## Thr-Phe

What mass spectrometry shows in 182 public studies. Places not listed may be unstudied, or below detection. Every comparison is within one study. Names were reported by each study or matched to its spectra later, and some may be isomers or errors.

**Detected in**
* feces (Mus musculus): 31 studies
* feces (Homo sapiens): 18 studies
* liver (Mus musculus): 7 studies
* blood serum (Homo sapiens): 6 studies
* cecal contents (Mus musculus): 6 studies
* colon contents (Mus musculus): 6 studies
* saliva (Homo sapiens): 4 studies
* feces (Rattus norvegicus): 4 studies
* intestinal contents (Mus musculus): 3 studies
* cecal contents (Rattus norvegicus): 3 studies
* colon (Mus musculus): 2 studies
* biceps femoris muscle (Sus scrofa): 2 studies
* intestinal contents (Acrossocheilus fasciatus): 1 study
* cultured cells (Alexandrium pacificum): 1 study
* feces (Andrias davidianus): 1 study
* larva (Anisakis simplex): 1 study
* abdomen (Apis mellifera): 1 study
* whole plant (Arabidopsis thaliana): 1 study
* leaf (Arabidopsis thaliana): 1 study
* leaf (Arabidopsis thaliana with Pseudomonas syringae): 1 study
* fruiting body (Auricularia heimuer): 1 study
* cultured cells (Bacillus siamensis): 1 study
* liver (Bos grunniens): 1 study
* rumen fluid (Bos grunniens): 1 study
* jejunum (Bos grunniens): 1 study
* jejunum (Bos grunniens with Escherichia coli): 1 study
* jejunum (Bos grunniens with Escherichia coli with Pediococcus pentosaceus): 1 study
* rumen fluid (Bos taurus): 1 study
* feces (Bos taurus): 1 study
* inflorescence (Cannabis sativa): 1 study
* skeletal muscle (Capra hircus): 1 study
* rumen fluid (Capra hircus): 1 study
* antler tip mesenchyme (Cervus nippon): 1 study
* seed (Chenopodium album): 1 study
* seed (Chenopodium formosanum): 1 study
* seed (Chenopodium quinoa): 1 study
* leaf (Chimonobambusa quadrangularis): 1 study
* intestine (Ctenopharyngodon idella): 1 study
* hindgut (Cyprinus carpio): 1 study
* hindgut (Cyprinus carpio with Aeromonas hydrophila): 1 study
* intestinal contents (Cyprinus carpio): 1 study
* intestine (Danio rerio): 1 study
* bulbil (Dioscorea polystachya): 1 study
* cultured cells (Escherichia coli): 1 study
* feces (Felis catus): 1 study
* fruit (Fragaria × ananassa): 1 study
* ileal contents (Gallus gallus): 1 study
* blood plasma (Gallus gallus): 1 study
* blood plasma (Gallus gallus with Mycoplasma synoviae): 1 study
* cecal contents (Gallus gallus): 1 study
* cecum (Gallus gallus): 1 study
* jejunal contents (Gallus gallus): 1 study
* leaf (Glycine max): 1 study
* root (Glycine max): 1 study
* seed (Glycine max): 1 study
* stem (Glycine max): 1 study
* cultured cells (Hannaella zeae): 1 study
* HEK293 cells (Homo sapiens): 1 study
* HONE-1 cells (Homo sapiens): 1 study
* T47D cells (Homo sapiens): 1 study
* colorectal tumor (Homo sapiens): 1 study
* HepG2 cells (Homo sapiens): 1 study
* vagina (Homo sapiens): 1 study
* HCT116 cells (Homo sapiens): 1 study
* colostrum (Homo sapiens): 1 study
* HK-2 cells (Homo sapiens): 1 study
* diabetic foot ulcer (Homo sapiens with Staphylococcus aureus): 1 study
* AGS cells (Homo sapiens): 1 study
* colon (Homo sapiens): 1 study
* biliary organoids (Homo sapiens): 1 study
* bronchial epithelial lining fluid (Homo sapiens): 1 study
* sputum (Homo sapiens): 1 study
* skin (Homo sapiens): 1 study
* patient-derived xenograft tumor (Homo sapiens with Mus musculus): 1 study
* leukocytes (Homo sapiens): 1 study
* uterine fluid (Homo sapiens): 1 study
* MCF-7 cells (Homo sapiens): 1 study
* nasal mucus (Homo sapiens): 1 study
* colorectum (Homo sapiens): 1 study
* seed (Medicago truncatula): 1 study
* cultured cells (Microcystis aeruginosa): 1 study
* intestinal contents (Micropterus salmoides): 1 study
* hematopoietic stem cells (Mus musculus): 1 study
* feces (Mus musculus with Chlamydia muridarum): 1 study
* feces (Mus musculus with Rhizopus microsporus): 1 study
* feces (Mus musculus with Saccharomyces boulardii): 1 study
* gastrocnemius muscle (Mus musculus): 1 study
* intestine (Mus musculus): 1 study
* colorectal tumor (Mus musculus): 1 study
* lung (Mus musculus): 1 study
* colonic contents (Mus musculus): 1 study
* gut contents (Mus musculus): 1 study
* NIH-3T3 cells (Mus musculus): 1 study
* placenta (Mus musculus): 1 study
* embryonic fibroblasts (Mus musculus): 1 study
* brain (Mus musculus): 1 study
* longissimus dorsi muscle (Ovis aries): 1 study
* feces (Ovis aries): 1 study
* gill (Penaeus vannamei): 1 study
* mycelium (Penicillium italicum): 1 study
* leaf (Piper sarmentosum): 1 study
* flower (Piper sarmentosum): 1 study
* fruit (Piper sarmentosum): 1 study
* stem (Piper sarmentosum): 1 study
* fruiting body (Pleurotus geesteranus): 1 study
* leaf (Populus deltoides): 1 study
* phloem (Populus deltoides): 1 study
* colon (Rattus norvegicus): 1 study
* esophagus (Rattus norvegicus): 1 study
* cultured cells (Saccharomyces cerevisiae): 1 study
* shoot (Secale cereale): 1 study
* midgut (Sesamia inferens): 1 study
* intestinal contents (Siniperca chuatsi): 1 study
* fruit (Solanum lycopersicum): 1 study
* cultured cells (Streptomyces coelicolor): 1 study
* feces (Sus scrofa): 1 study
* colon contents (Sus scrofa): 1 study
* longissimus dorsi muscle (Sus scrofa): 1 study
* forest soil (microbial community): 1 study
* cultured cells (microbial community): 1 study
* fermented vegetable (microbial community with Brassica napus with Allium chrysanthum): 1 study

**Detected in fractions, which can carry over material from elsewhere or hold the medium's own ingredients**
* cultured cells, culture medium (Akkermansia muciniphila): 1 study
* cell suspension culture, soluble fraction (Arabidopsis thaliana): 1 study
* cultured cells, culture medium (Enterococcus faecium): 1 study
* cultured cells, culture medium (Lacticaseibacillus rhamnosus): 1 study
* leaf surface, surface exudates (Lactuca sativa with Escherichia coli): 1 study
* cultured cells, culture medium (Rhizopus microsporus): 1 study
* cultured cells, culture medium (Saccharomyces cerevisiae): 1 study
* cultured cells, extracellular vesicles (Shewanella oneidensis): 1 study
* cultured cells, culture medium (Streptomyces sp. HU2014): 1 study

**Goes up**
* Peptostreptococcus stomatis vs no bacterial intervention — colorectal tumours of AOM/DSS-treated female C57BL/6J mice — 1.9× (n=3)
* Pkm2 knockout (4-hydroxytamoxifen-induced Cre-ER) vs wild type — immortalized mouse embryonic fibroblasts (Pkm2 floxed, Cre-ER) — 2.3× (n=4)
* oral live C. muridarum vs SPG control, day 7 — feces of female C57BL/6J mice — 3.2× (n=6)
* live vs heat-inactivated oral C. muridarum, day 7 — feces of female C57BL/6J mice — 2.4× (n=6)
* LPS-induced sepsis vs untreated — intestine of C57BL/6 mice — 2.3× (n=7)

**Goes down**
* expansion stage (115 days) vs initiation stage (70 days) — bulbils of field-grown Tiegun yam (Dioscorea polystachya) — 1.7× (n=6)
* maturation stage (about 175-180 days) vs expansion stage (115 days) — bulbils of field-grown Tiegun yam (Dioscorea polystachya) — 1.9× (n=6)
* fermentation day 5 vs day 0 — Huang Suan fermented vegetable made from young rapeseed pods and Allium chrysanthum — 2× (n=3)
* IDH1 overexpression vs empty vector — human nasopharyngeal carcinoma HONE-1 cells — 1.9× (n=6)
* L4 larvae (from dolphin) vs L3 larvae (from hake) — whole larvae of the parasitic nematode Anisakis simplex — 6.6× (n=4)
* tetracycline vs saline — liver of male ICR mice — 2.1× (n=7)